**Metabolites detected in roots of Piper sarmentosum (positive-ion LC-MS)**

Piper sarmentosum is a medicinal plant of the pepper family that makes piperine-like amide alkaloids. Roots from four-year-old cultivated plants were freeze-dried, extracted in cold aqueous methanol and profiled by untargeted reverse-phase LC-MS/MS in positive-ion mode.

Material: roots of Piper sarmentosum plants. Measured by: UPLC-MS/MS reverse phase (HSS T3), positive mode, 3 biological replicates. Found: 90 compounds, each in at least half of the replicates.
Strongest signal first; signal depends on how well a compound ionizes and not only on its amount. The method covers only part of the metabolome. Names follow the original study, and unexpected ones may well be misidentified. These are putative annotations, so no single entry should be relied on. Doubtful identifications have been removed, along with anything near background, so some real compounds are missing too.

Trichostachine; Raffinose; LPC 18:1; LPC 16:0; Phytosphingosine; Moupinamide; LPC 18:3; Choline; Pipericine; Piperlonguminine; Adenosine; Tryptophan; Arginine; Tyrosine; MG 18:2; Asparagine; Tyramine; LPE 18:2; Methionine sulfoxide; N-p-Coumaroyltyramine; Piperine; Coniferyl aldehyde.
2'-Deoxyinosine; Leucine; Syringic acid; Thymidine; Glutamine; (6E)-Piperamide-C7:1; Urea; Mannose 6-phosphate; Nicotinamide; Glutamic acid; MGDG 18:3_18:3; Trigonelline; Sphinganine; Methionine; Tyr-Phe; MG 16:0; Phosphocholine; Vanillin; Adenine; Histidine; LPE 16:0; Palmitoleic acid.
Ser-Phe; Ser-Leu; Tyr-Asn; Guanosine; gamma-Glu-Ala; Cepharadione A; Sarmentoloside; Ala-His; PC 18:3_18:3; Ala-Lys; AMP; Val-Phe; Pyridoxal; Deoxyadenosine; PC 18:2_18:3; Inosine; Met-Thr; LPC 18:2; 1-(2,4-Dodecadienoyl)pyrrolidine; Trp-Ser; PE 18:2_18:2; Pro-Leu.
Allantoic acid; 3,4-Dihydroxybenzaldehyde; S-Adenosylmethionine; Citric acid; Met-Pro; Pyroglutamic acid; Cinnamic acid; Pipecolic acid; Arg-Pro; Ser-Gly; Fumaric acid; Phe-Pro; Pellitorine; Glu-Phe; Pro-Ile; Aspartic acid; Uracil; 12-Hydroxyjasmonic acid; gamma-Glu-Cys: detected in 2 of 3; Trp-His: detected in 2 of 3; 2-Hydroxyglutaric acid; Quinic acid.
1-Cinnamoylpiperidine: detected in 2 of 3; PA 16:0_18:2.

Trichostachine, a piperine-type amide carrying a pyrrolidine ring, gives by far the strongest signal. Piperine, pipericine, piperlonguminine and the dioxoaporphine alkaloid cepharadione A are also detected.